Metabolite differences between stems and roots of Oldenlandia corymbosa

Oldenlandia corymbosa is an annual herb of the coffee family and a close relative of the medicinal O. diffusa. Stems and roots were collected at flowering from plants grown in one nursery, with roots excised at the stem–root junction. Both were freeze-dried, extracted in methanol and analysed by widely targeted LC-MS/MS in negative ion mode, comparing stems against roots.

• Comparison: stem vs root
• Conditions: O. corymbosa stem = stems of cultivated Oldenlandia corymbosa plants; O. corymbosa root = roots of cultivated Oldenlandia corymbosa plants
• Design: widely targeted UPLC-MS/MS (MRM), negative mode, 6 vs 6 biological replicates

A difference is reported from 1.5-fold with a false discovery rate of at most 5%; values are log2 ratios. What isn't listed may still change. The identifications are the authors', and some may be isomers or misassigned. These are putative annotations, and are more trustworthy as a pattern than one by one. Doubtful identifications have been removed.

Of 42 compounds compared, 20 were higher and 11 lower in “O. corymbosa stem” than in “O. corymbosa root”.

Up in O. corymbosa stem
molecule	log2_fold_change
Cryptochlorogenic acid	+7.2
Coumaroylquinic acid	+5.8
Isochlorogenic acid B	+5.4
Geniposidic acid	+5.1
Loganic acid	+4.9
10-O-Caffeoylgeniposidic acid	+4.3
Monotropein	+3.7
Hedyotisol B (tentative)	+3.6
Hedyotisol A (tentative)	+3.6
Deacetylasperulosidic acid	+3.4
1-O-p-Coumaroyl-beta-D-glucose	+3.0
1-O-Vanilloylglucose	+3.0
Vanillic acid	+2.1
Deacetylasperulosidic acid methyl ester	+1.7
Quinolinic acid	+1.2
2-Hydroxy-3-methylanthraquinone	+1.2
Ursolic acid (tentative)	+1.1

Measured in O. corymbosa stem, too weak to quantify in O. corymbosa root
metabolite	replicates_detected
Isoquercitrin	6/6
10-O-p-Coumaroylgeniposidic acid	6/6
5-p-Coumaroylquinic acid	6/6

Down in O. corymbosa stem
compound	log2_fold_change
Lucidin	-6.2
Alizarin (tentative)	-5.2
Rubiadin	-3.1
Asperulosidic acid methyl ester	-2.3
Phosphoethanolamine	-2.1
Asperulosidic acid	-1.9
Kaempferol 3-sophoroside	-1.6
6-O-p-Coumaroylscandoside methyl ester	-1.4
Phenylacetic acid	-1.0
Deacetylasperuloside	-0.9
4-Hydroxybenzoic acid glucoside	-0.7

Stems are richer in hydroxycinnamoyl quinic acids, led by cryptochlorogenic acid at about 143-fold, and in iridoid glycosides such as geniposidic acid, loganic acid and monotropein. Roots contain more of the anthraquinones lucidin (about 76-fold) and alizarin (tentative).